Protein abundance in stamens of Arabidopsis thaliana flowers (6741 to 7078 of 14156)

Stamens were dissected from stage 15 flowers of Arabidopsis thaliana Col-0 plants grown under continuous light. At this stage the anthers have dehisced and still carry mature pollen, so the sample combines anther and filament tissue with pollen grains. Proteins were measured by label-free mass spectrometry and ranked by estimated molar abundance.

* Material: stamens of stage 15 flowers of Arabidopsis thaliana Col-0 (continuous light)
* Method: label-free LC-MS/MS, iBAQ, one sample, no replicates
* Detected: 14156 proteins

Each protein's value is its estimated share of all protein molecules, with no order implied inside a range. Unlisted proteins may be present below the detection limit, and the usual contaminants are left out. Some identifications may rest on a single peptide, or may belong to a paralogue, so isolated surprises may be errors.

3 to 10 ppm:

| Gene name | Protein name |
| --- | --- |
| AAE2 | Isovalerate--CoA ligase AAE2 |
| ABCA2 | ABC transporter A family member 2 |
| ABCA7 | ABC transporter A family member 7 |
| ABCG12 | ABC transporter G family member 12 |
| ACA1 | Calcium-transporting ATPase 1 |
| ACD22.3 | Alpha-crystallin domain-containing protein 22.3 |
| ACD32.1 |  |
| ACP2 | Acyl carrier protein 2, chloroplastic |
| ADT3 | Arogenate dehydratase 3, chloroplastic |
| AEE4 | Probable acyl-activating enzyme 4 |
| AFPH2 | AFP homolog 2 |
| ALG12 | Dol-P-Man:Man(7)GlcNAc(2)-PP-Dol alpha-1,6-mannosyltransferase |
| ALIS2 | Putative ALA-interacting subunit 2 |
| ALMT5 | Aluminum-activated malate transporter 5 |
| ANX2 | Receptor-like protein kinase ANXUR2 |
| AOX1C | Ubiquinol oxidase 1c, mitochondrial |
| At1g01920 | SET domain-containing protein |
| At1g03920 | non-specific serine/threonine protein kinase |
| At1g05960 | ARM repeat superfamily protein |
| At1g06540 | F12K11.13 |
| AT1G07030 |  |
| AT1G07135 |  |
| At1g11170 | Lysine ketoglutarate reductase trans-splicing-like protein (DUF707) |
| At1g13860 | Probable methyltransferase PMT4 |
| At1g14710 | (thale cress) hypothetical protein |
| At1g16000 | GAG1At protein |
| At1g17350 | Probable complex I intermediate-associated protein 30 |
| At1g20370 | F14O10.3 protein |
| At1g23660 | DUF220 domain-containing protein |
| At1g26170 | ARM repeat superfamily protein |
| At1g27100 | (thale cress) hypothetical protein |
| At1g27300 | F17L21.9 |
| At1g28140 | F3H9.20 protein |
| At1g28150 | UPF0426 protein At1g28150, chloroplastic |
| At1g36280 | Adenylosuccinate lyase |
| At1g48950 | Uncharacterized protein |
| At1g50140 | P-loop containing nucleoside triphosphate hydrolases superfamily protein |
| At1g53050 | F8L10.9 protein |
| At1g55630 | Pentatricopeptide repeat-containing protein At1g55630 |
| At1g56140 | Probable LRR receptor-like serine/threonine-protein kinase At1g56140 |
| At1g60620 | DNA-directed RNA polymerases I and III subunit RPAC1 |
| At1g61670 | Lung seven transmembrane receptor family protein |
| At1g61690 | At1g61690 |
| At1g64430 | AT1G64430 protein |
| At1g67325 | RanBP2-type zinc finger protein At1g67325 |
| At1g68220 | Aerobic coproporphyrinogen-III oxidase (DUF1218) |
| At1g68820 | RING-type domain-containing protein |
| At1g71170 | Probable 3-hydroxyisobutyrate dehydrogenase-like 2, mitochondrial |
| At1g73110 | Ribulose bisphosphate carboxylase/oxygenase activase, chloroplastic |
| At1g77330 | 1-aminocyclopropane-1-carboxylate oxidase 5 |
| At1g78040 | Pollen Ole e 1 allergen and extensin family protein |
| At1g78820 | EP1-like glycoprotein 1 |
| At1g80180 | MAPK kinase substrate protein At1g80180 |
| At2g01755 | DUF7734 domain-containing protein |
| At2g13290 | (thale cress) hypothetical protein |
| At2g15240 | At2g15240/F15A23.2 |
| At2g15900 | Sorting nexin-13 |
| At2g16860 | Pre-mRNA-splicing factor SYF2 |
| At2g16900 | Expressed protein |
| At2g17350 | At2g17350 |
| At2g17530 | non-specific serine/threonine protein kinase |
| At2g18245 | Alpha/beta-Hydrolases superfamily protein |
| At2g25620 | Probable protein phosphatase 2C 22 |
| At2g27290 | At2g27290 |
| At2g27900 | AT2G27900 protein |
| At2g30270 | Protein LURP-one-related 7 |
| At2g30650 | Probable 3-hydroxyisobutyryl-CoA hydrolase 2 |
| At2g30700 | GPI-anchored protein |
| At2g30710 | Expressed protein |
| At2g32990 | Endoglucanase 11 |
| At2g33360 | At2g33360 |
| At2g34930 | Disease resistance family protein / LRR family protein |
| At2g41900 | Zinc finger CCCH domain-containing protein 30 |
| At2g43240 | CMP-sialic acid transporter 2 |
| At2g43320 | (thale cress) hypothetical protein |
| At2g44730 | Alcohol dehydrogenase transcription factor Myb/SANT-like family protein |
| At3g02220 | Small acidic-like protein |
| At3g02300 | (thale cress) hypothetical protein |
| At3g02710 | ARM repeat superfamily protein |
| At3g03305 | Putative metallophosphoesterase At3g03305 |
| At3g05170 | Phosphoglycerate mutase-like protein AT74 |
| At3g07170 | AT3G07170 protein |
| At3g11420 | Uncharacterized protein |
| At3g11530 | Vacuolar protein sorting 55 (VPS55) family protein |
| At3g11560 | Uncharacterized protein At3g11560 |
| At3g13150 | Pentatricopeptide repeat-containing protein At3g13150 |
| At3g13700 | RNA-binding (RRM/RBD/RNP motifs) family protein |
| At3g17365 | S-adenosyl-L-methionine-dependent methyltransferases superfamily protein |
| At3g23900 | RNA recognition motif (RRM)-containing protein |
| At3g24180 | Non-lysosomal glucosylceramidase |
| At3g26100 | RCC1-like domain-containing protein |
| At3g28630 | Uncharacterized protein |
| At3g29010 | BPL/LPL catalytic domain-containing protein |
| At3g29170 | (thale cress) hypothetical protein |
| At3g46450 | SEC14 cytosolic factor family protein / phosphoglyceride transfer family protein |
| At3g47910 | USP domain-containing protein |
| At3g51090 | Coiled-coil 90B-like protein (DUF1640) |
| At3g51620 | Uncharacterized protein At3g51620 |
| At3g52760 | Protein YIP |
| At3g54290 | At3g54290 |
| At3g59630 | 2-(3-amino-3-carboxypropyl)histidine synthase subunit 2 |
| At3g61210 | (thale cress) hypothetical protein |
| AT4G02720 |  |
| At4g02860 | Uncharacterized protein At4g02860 |
| At4g04190 | Transmembrane protein |
| At4g08550 | Electron carrier/ protein disulfide oxidoreductase |
| At4g08630 | Fas-binding factor-like protein |
| AT4G10060 |  |
| At4g11175 | Translation initiation factor IF-1, chloroplastic |
| At4g12600 | Ribosomal protein L7Ae/L30e/S12e/Gadd45 family protein |
| AT4G12700 |  |
| At4g13270 | Uncharacterized protein AT4g13270 |
| At4g13450 | Adenine nucleotide alpha hydrolases-like superfamily protein |
| At4g16563 | Probable aspartyl protease At4g16563 |
| At4g16765 | 2-oxoglutarate (2OG) and Fe(II)-dependent oxygenase superfamily protein |
| At4g18372 | Small nuclear ribonucleoprotein family protein |
| At4g22000 | (thale cress) hypothetical protein |
| At4g27680 | 26S proteasome regulatory particle chain RPT6-like protein |
| At4g28070 | AFG1-like ATPase family protein |
| At4g28780 | GDSL esterase/lipase At4g28780 |
| At4g29530 | Thiamine phosphate phosphatase-like protein |
| At4g32680 | Transmembrane protein |
| At4g33080 | non-specific serine/threonine protein kinase |
| At4g33180 | Alpha/beta-Hydrolases superfamily protein |
| At4g33380 | Apple domain-containing protein |
| At4g34310 | Alpha/beta-Hydrolases superfamily protein |
| At5g02590 | Tetratricopeptide repeat (TPR)-like superfamily protein |
| At5g03900 | Uncharacterized protein At5g03900, chloroplastic |
| At5g07360 | Amidase family protein |
| At5g07960 | Protein Asterix |
| At5g10020 | Probable inactive receptor kinase At5g10020 |
| At5g14600 | tRNA (adenine(58)-N(1))-methyltransferase |
| At5g15980 | Small ribosomal subunit protein mS81 (rPPR8) |
| At5g20200 | Nucleoporin-like protein |
| At5g24130 | Polypyrimidine tract-binding-like protein |
| At5g26110 | non-specific serine/threonine protein kinase |
| At5g27970 | ARM repeat superfamily protein |
| At5g28237 | Tryptophan synthase |
| At5g37710 | Alpha/beta-Hydrolases superfamily protein |
| AT5G38600 |  |
| At5g40020 | Thaumatin-like protein |
| At5g40670 | Cystinosin homolog |
| AT5G41020 |  |
| At5g41870 | At5g41870 |
| At5g41940 | Rab-GAP TBC domain-containing protein |
| AT5G43140 |  |
| At5g44480 | Putative UDP-arabinose 4-epimerase 4 |
| At5g45720 | Protein STICHEL-like 4 |
| At5g47310 | (thale cress) hypothetical protein |
| At5g48350 | exoribonuclease II |
| At5g49110 | Fanconi anemia group I-like protein |
| At5g49210 | AT5g49210/K21P3_8 |
| At5g49400 | (thale cress) hypothetical protein |
| AT5G50340 |  |
| At5g51140 | RNA pseudouridine synthase 7 |
| At5g51220 | Uncharacterized protein At5g51220 |
| At5g52882 | AT5G52882 protein |
| At5g54240 | Uncharacterized protein At5g54240 |
| At5g58510 | Rab3 GTPase-activating protein catalytic subunit |
| At5g61630 | (thale cress) hypothetical protein |
| AT5G63060 |  |
| At5g63410 | Protein kinase domain-containing protein |
| At5g67350 | At5g67350 |
| ATEXO70H5 |  |
| ATI1 | ATG8-interacting protein 1 |
| ATTI1 | Defensin-like protein 195 |
| AUXI1 | Auxilin-related protein 1 |
| BAS | Beta-amyrin synthase |
| BET11 | Bet1-like SNARE 1-1 |
| BGLU20 | Beta-glucosidase 20 |
| BHLH128 | Transcription factor bHLH128 |
| BHLH80 | Transcription factor bHLH80 |
| BOR7 | Probable boron transporter 7 |
| BRI1 | Protein BRASSINOSTEROID INSENSITIVE 1 |
| BSK6 | Serine/threonine-protein kinase BSK6 |
| CBSDUFCH2 | DUF21 domain-containing protein At1g55930, chloroplastic |
| CCR4-6 | Carbon catabolite repressor protein 4 homolog 6 |
| CER3 | Very-long-chain aldehyde decarbonylase CER3 |
| CHLG | Chlorophyll synthase, chloroplastic |
| CKL7 | Casein kinase 1-like protein 7 |
| CKS1 | Cyclin-dependent kinases regulatory subunit 1 |
| CLPF | Clp protease adapter protein ClpF, chloroplastic |
| CM2 | Chorismate mutase 2 |
| CML2 | Calmodulin-like protein 2 |
| CP1 | Calcium-binding protein CP1 |
| CPL1 | RNA polymerase II C-terminal domain phosphatase-like 1 |
| CPL2 | RNA polymerase II C-terminal domain phosphatase-like 2 |
| CRK38 | Cysteine-rich receptor-like protein kinase 38 |
| CRK4 | CDPK-related kinase 4 |
| CRRSP19 | Putative cysteine-rich repeat secretory protein 19 |
| CSI2 | Protein CELLULOSE SYNTHASE INTERACTIVE 2 |
| CYP71B28 | Cytochrome P450 71B28 |
| DHFS | Dihydrofolate synthetase |
| DRT111 | DNA-damage-repair/toleration protein 111 |
| ELF9 |  |
| ELP5 | Elongator complex protein 5 |
| EPS1 | Protein ENHANCED PSEUDOMONAS SUSCEPTIBILITY 1 |
| ESP3 | Pre-mRNA-splicing factor ATP-dependent RNA helicase DEAH1 |
| ETO1 | Ethylene-overproduction protein 1 |
| FAS1 | Chromatin assembly factor 1 subunit FAS1 |
| FPG1 | Formamidopyrimidine-DNA glycosylase |
| FPP4 | Filament-like plant protein 4 |
| FTIP1 | FT-interacting protein 1 |
| GCP2 | Gamma-tubulin complex component 2 |
| GCP3 | Gamma-tubulin complex component 3 |
| GOS11 | Golgi SNAP receptor complex member 1-1 |
| GPL1 | GLABROUS1 enhancer-binding protein-like 1 |
| GSTF4 | Glutathione S-transferase F4 |
| GSTU4 | Glutathione S-transferase U4 |
| GUX3 | Putative UDP-glucuronate:xylan alpha-glucuronosyltransferase 3 |
| HAM1 | Histone acetyltransferase of the MYST family 1 |
| HCC2 | Protein SCO1 homolog 2, mitochondrial |
| HDA15 | Histone deacetylase 15 |
| HHL1 | Protein HHL1, chloroplastic |
| HIPL1 | HIPL1 protein |
| HIPP09 | Heavy metal-associated isoprenylated plant protein 9 |
| HSFA1B | Heat stress transcription factor A-1b |
| HST1 | Protein HASTY 1 |
| HUA1 | Zinc finger CCCH domain-containing protein 37 |
| HY2 | Phytochromobilin:ferredoxin oxidoreductase, chloroplastic |
| IAN13 | Immune-associated nucleotide-binding protein 13 |
| ICME | Isoprenylcysteine alpha-carbonyl methylesterase ICME |
| IREH1 | Probable serine/threonine protein kinase IREH1 |
| IRX10 | Probable beta-1,4-xylosyltransferase IRX10 |
| IWS1 | Protein IWS1 homolog 1 |
| KIN4C | Kinesin-like protein KIN-4C |
| KIN8B | Kinesin-like protein KIN-8B |
| KLCR3 | Protein KINESIN LIGHT CHAIN-RELATED 3 |
| LACS3 | Long chain acyl-CoA synthetase 3 |
| LAX3 | Auxin transporter-like protein 3 |
| LCV2 | Protein LIKE COV 2 |
| LCY1 | Lycopene beta cyclase, chloroplastic |
| LECRK41 | L-type lectin-domain containing receptor kinase IV.1 |
| LIL3.1 | Light-harvesting complex-like protein 3 isotype 1, chloroplastic |
| LOH1 | Ceramide synthase LOH1 |
| LQY1 | Protein disulfide-isomerase LQY1, chloroplastic |
| LSG1-2 | GTPase LSG1-2 |
| MAD1 | Mitotic spindle checkpoint protein MAD1 |
| MANP | Putative mannan endo-1,4-beta-mannosidase P |
| MAP65-2 | 65-kDa microtubule-associated protein 2 |
| MDH3 | Malate dehydrogenase 3, cytoplasmic |
| MED19A | Mediator of RNA polymerase II transcription subunit 19a |
| MED26C | Probable mediator of RNA polymerase II transcription subunit 26c |
| MES17 | Methylesterase 17 |
| MFDR | NADPH:adrenodoxin oxidoreductase, mitochondrial |
| MINE1 | Cell division topological specificity factor homolog, chloroplastic |
| MOCS3 | Adenylyltransferase and sulfurtransferase MOCS3 |
| MORC1 | Protein MICRORCHIDIA 1 |
| MPK7 | Mitogen-activated protein kinase 7 |
| MSSP1 | Monosaccharide-sensing protein 1 |
| MTPC4 | Metal tolerance protein C4 |
| MURE | UDP-N-acetylmuramoyl-L-alanyl-D-glutamate--2,6-diaminopimelate ligase MurE homolog, chloroplastic |
| MYOB1 | Myosin-binding protein 1 |
| NADK2 | NAD kinase 2, chloroplastic |
| NAP1 | Protein NAP1 |
| NAT5 | Nucleobase-ascorbate transporter 5 |
| NET1C | Protein NETWORKED 1C |
| NFXL2 | NF-X1-type zinc finger protein NFXL2 |
| NHL8 |  |
| NPF4.6 | Protein NRT1/ PTR FAMILY 4.6 |
| NPY5 | Phototropic-responsive NPH3 family protein NPY5 |
| NRPB7 | DNA-directed RNA polymerase II subunit 7 |
| NUP107 | Nuclear pore complex protein NUP107 |
| NUP133 | Nuclear pore complex protein NUP133 |
| NUP35 | Nuclear pore complex protein NUP35 |
| OFUT7 | O-fucosyltransferase 7 |
| OM64 | Outer envelope protein 64, mitochondrial |
| P4H6 | Probable prolyl 4-hydroxylase 6 |
| PAB7 | Polyadenylate-binding protein 7 |
| PAO5 | Probable polyamine oxidase 5 |
| PBL5 | Probable serine/threonine-protein kinase PBL5 |
| PCMP-E101 | Pentatricopeptide repeat-containing protein At4g18840 |
| PCMP-H66 | Pentatricopeptide repeat-containing protein At2g15690, mitochondrial |
| PER71 | Peroxidase 71 |
| PHT4;4 | Ascorbate transporter, chloroplastic |
| PLA2-BETA | Phospholipase A2-beta |
| POLD1 | DNA polymerase delta catalytic subunit |
| PP2C42 | Probable protein phosphatase 2C 42 |
| PPC6-7 | Probable protein phosphatase 2C 73 |
| PRORP3 | Proteinaceous RNase P 3 |
| PROT2 | Proline transporter 2 |
| PTB | Polypyrimidine tract-binding protein homolog 1 |
| PYL8 | Abscisic acid receptor PYL8 |
| RBL15 | Rhomboid-like protein 15 |
| REC2 | Protein REDUCED CHLOROPLAST COVERAGE 2 |
| RHON1 | Rho-N domain-containing protein 1, chloroplastic |
| RNL | tRNA ligase 1 |
| RPL10B | Large ribosomal subunit protein uL16y |
| RPN5B | 26S proteasome non-ATPase regulatory subunit 12 homolog B |
| RRP45B | Exosome complex component RRP45B |
| RSA1 | Protein SHORT ROOT IN SALT MEDIUM 1 |
| SAC3 | Phosphoinositide phosphatase SAC3 |
| SAP9 | Zinc finger A20 and AN1 domain-containing stress-associated protein 9 |
| SBT1.2 | Subtilisin-like protease SBT1.2 |
| SBT3.12 | Subtilisin-like protease SBT3.12 |
| SBT6.1 | Subtilisin-like protease SBT6.1 |
| SDH3-1 |  |
| SDP1L | Triacylglycerol lipase SDP1L |
| SEU | Transcriptional corepressor SEUSS |
| SINE1 | Protein SINE1 |
| SKIP16 | F-box protein SKIP16 |
| SKS2 | Monocopper oxidase-like protein SKS2 |
| SMG7 | Nonsense-mediated mRNA decay factor SMG7 |
| SP1L4 | Protein SPIRAL1-like 4 |
| SPD1 | Protein SEEDLING PLASTID DEVELOPMENT 1 |
| SRG1 | Protein SRG1 |
| SRM1 | Transcription factor SRM1 |
| STIPL1 | Septin and tuftelin-interacting protein 1 homolog 1 |
| STL2 | Probable glycosyltransferase STELLO2 |
| SULTR1;1 | Sulfate transporter 1.1 |
| SUVH3 | Histone-lysine N-methyltransferase, H3 lysine-9 specific SUVH3 |
| SUVH9 | Histone-lysine N-methyltransferase family member SUVH9 |
| SWAP1 | SUPPRESSOR-OF-WHITE-APRICOT/SURP RNA-binding domain containing protein 1 |
| TET3 | Tetraspanin-3 |
| THA1 | Low-specificity L-threonine aldolase 1 |
| THE1 | Receptor-like protein kinase THESEUS 1 |
| THIC | Phosphomethylpyrimidine synthase, chloroplastic |
| TOPP9 | Serine/threonine-protein phosphatase PP1 isozyme 9 |
| TPK5 | Two-pore potassium channel 5 |
| TPPF | Probable trehalose-phosphate phosphatase F |
| TPS6 | Alpha,alpha-trehalose-phosphate synthase [UDP-forming] 6 |
| TYRDC | Tyrosine decarboxylase 2 |
| UBA2B | UBP1-associated protein 2B |
| UGNT1 | UDP-N-acetylglucosamine transporter UGNT1 |
| UGT71C2 | UDP-glycosyltransferase 71C2 |
| UGT72C1 | UDP-glycosyltransferase 72C1 |
| UGT73C2 | UDP-glycosyltransferase 73C2 |
| UPL1 | E3 ubiquitin-protein ligase UPL1 |
| UXT3 | UDP-xylose transporter 3 |
| VHA-B3 | V-type proton ATPase subunit B3 |
| VPS2.1 | Vacuolar protein sorting-associated protein 2 homolog 1 |
| VTE7 | Alpha/beta hydrolase domain-containing protein VTE7 |
| WEL3 | Protein WEAK CHLOROPLAST MOVEMENT UNDER BLUE LIGHT-like 3 |
| WIT2 | WPP domain-interacting tail-anchored protein 2 |
| XI-B | Myosin-8 |
| XRCC4 | DNA repair protein XRCC4 |
| YCF54 | Protein YCF54, chloroplastic |
| Z-ISO | 15-cis-zeta-carotene isomerase, chloroplastic |